## Negative-mode metabolites of longissimus dorsi muscle from uninfected lambs (Ovis aries)

Lambs were raised for 40 days in a study of how Eimeria coccidiosis and the probiotic Clostridium butyricum affect meat quality, and these animals are the uninfected controls. After a 12-hour fast the lambs were slaughtered by exsanguination, and longissimus dorsi was taken between the 10th and 13th ribs and frozen on dry ice. Polar metabolites were extracted in methanol–water and surveyed by untargeted reverse-phase LC-MS in negative ion mode.

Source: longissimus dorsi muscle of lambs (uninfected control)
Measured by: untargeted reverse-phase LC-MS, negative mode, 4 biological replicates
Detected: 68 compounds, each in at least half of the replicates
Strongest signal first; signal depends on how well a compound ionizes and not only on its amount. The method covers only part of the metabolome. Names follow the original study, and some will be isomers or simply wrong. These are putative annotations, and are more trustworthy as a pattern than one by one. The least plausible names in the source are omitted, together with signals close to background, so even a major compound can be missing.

Rank	Compound
1	Succinic acid
2	Fructose 6-phosphate
3	Carnosine
4	Inosine
5	Anserine
6	Fructose
7	Creatinine
8	3-Phosphoglyceric acid
9	Palmitic acid
10	Isoleucine
11	Citric acid
12	3-Hydroxybutyric acid
13	Mannose 6-phosphate
14	Hippuric acid
15	Isocitric acid
16	Glutathione
17	Fructose 1,6-bisphosphate
18	Tryptophan
19	Pantothenic acid
20	Glutamic acid
21	Aspartic acid
22	Pyruvic acid
23	Glyceric acid
24	FA 18:2
25	Glycerol 1-phosphate
26	ADP-ribose
27	FA 18:1
28	Hydroxyisocaproic acid
29	beta-Alanine
30	2-Hydroxyglutaric acid
31	Histidine
32	Pyroglutamic acid
33	Cytidine
34	Phenylacetylglycine
35	Threonine
36	Leu-Val
37	Fumaric acid
38	Serine
39	Ribulose 5-phosphate
40	UMP
41	GMP
42	Hypoxanthine
43	Pyrophosphate
44	2-Oxobutanoic acid
45	Asparagine
46	3-Methyl-2-oxobutanoic acid
47	Arginine
48	Isobutyrylglycine
49	UDP-N-acetylglucosamine
50	Methionine
51	Leu-Ala
52	Adenine
53	CMP
54	Butyrylglycine
55	Acetylglycine
56	Ala-Leu
57	AMP
58	LPE 18:2
59	Glycerophosphocholine
60	NADH
61	PS 18:1_18:1
62	Ethylmalonic acid
63	PS 18:0_18:1
64	Thiamine pyrophosphate
65	FA 20:4
66	LPE 16:0
67	LPC 18:2
68	LPC 18:1

The histidine dipeptides carnosine and anserine, which are characteristic of skeletal muscle, rank near the top, together with glycolytic intermediates such as fructose 6-phosphate and 3-phosphoglycerate. Inosine and hypoxanthine are products of ATP breakdown, which continues after slaughter, so the nucleotide pattern partly reflects post-mortem handling. Hippuric acid and phenylacetylglycine are glycine conjugates of gut-microbial products and probably come at least partly from blood left in the tissue.